## Extracellular metabolites of young Coscinodiscus radiatus grown in Marinobacter sp. CS1 culture filtrate

Young cells of the bloom-forming diatom Coscinodiscus radiatus, with associated bacteria reduced, were grown for 3 days in cell-free filtrate of the marine bacterium Marinobacter sp. CS1. The bacterium had been grown in the same amino-acid-supplemented f/2 seawater medium, then removed by centrifugation and 0.2 µm filtration. In this study CS1 filtrate inhibited diatom division and induced the release of extracellular vesicles. The medium was concentrated by solid-phase extraction and profiled by LC-MS for a panel of annotated compounds.

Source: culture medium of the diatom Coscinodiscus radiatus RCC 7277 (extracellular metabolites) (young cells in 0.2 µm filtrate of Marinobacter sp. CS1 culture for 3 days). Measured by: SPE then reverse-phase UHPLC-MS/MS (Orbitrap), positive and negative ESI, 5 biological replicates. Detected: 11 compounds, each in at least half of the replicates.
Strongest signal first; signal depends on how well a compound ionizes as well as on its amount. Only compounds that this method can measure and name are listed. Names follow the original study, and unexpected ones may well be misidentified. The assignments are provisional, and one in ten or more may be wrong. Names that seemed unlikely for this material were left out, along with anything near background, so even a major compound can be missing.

| rank | metabolite | seen in |
| --- | --- | --- |
| 1 | Adenine | 5/5 |
| 2 | Betaine | 5/5 |
| 3 | Choline | 5/5 |
| 4 | Dimethylsulfoniopropionate | 5/5 |
| 5 | 5'-Methylthioadenosine | 5/5 |
| 6 | N6-Methyladenosine | 5/5 |
| 7 | Carnitine | 5/5 |
| 8 | 2,3-Dihydroxypropane-1-sulfonic acid | 5/5 |
| 9 | CAR 4:0 | 5/5 |
| 10 | EPA | 4/5 |
| 11 | Spermidine | 3/5 |

The medium carries compounds left by the bacterium as well as those released by the diatom, so a high-ranking compound such as adenine may come partly from the filtrate itself.